Title: Metabolites annotated in chickpea-based plant burgers, raw and cooked (positive-mode LC-MS)

Chickpea-based burgers containing beetroot, carrot, onion, garlic, oat flour, sour cassava starch and seasonings were analysed raw or after air frying, grilling, oven baking or microwave cooking. Freeze-dried samples were extracted with acidified aqueous methanol. This list gives the compounds annotated by untargeted liquid chromatography–mass spectrometry in positive ionization mode, taken across all preparations together.

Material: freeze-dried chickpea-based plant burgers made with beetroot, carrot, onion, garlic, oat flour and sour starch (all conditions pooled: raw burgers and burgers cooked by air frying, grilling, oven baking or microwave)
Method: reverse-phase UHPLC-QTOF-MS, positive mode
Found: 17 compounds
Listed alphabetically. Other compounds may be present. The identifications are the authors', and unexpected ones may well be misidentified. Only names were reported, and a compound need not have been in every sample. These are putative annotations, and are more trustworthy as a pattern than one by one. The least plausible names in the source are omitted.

Adenine
Adenosine
Apigenin 7-glucoside
Bergapten
Betaine
cAMP
Coumarin
gamma-Glu-Phe
LPC 16:0
LPC 18:0
LPC 18:1
LPC 18:2
Pantothenic acid
Phenylalanine
Piperine
Trigonelline
Uridine

Betaine is a well-known beetroot constituent, and trigonelline is common in legume seeds such as chickpea. Piperine and bergapten most likely come from the seasonings (black pepper, and herbs of the parsley family). Lysophosphatidylcholines with 16:0, 18:0, 18:1 and 18:2 chains were also annotated.